## 5-Hydroxyindole sulfate

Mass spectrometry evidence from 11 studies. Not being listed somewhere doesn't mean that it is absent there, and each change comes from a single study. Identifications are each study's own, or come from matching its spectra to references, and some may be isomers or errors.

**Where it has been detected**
* blood plasma (Homo sapiens) | 5 studies
* urine (Homo sapiens) | 3 studies
* blood serum (Homo sapiens) | 3 studies
* saliva (Homo sapiens) | 1 study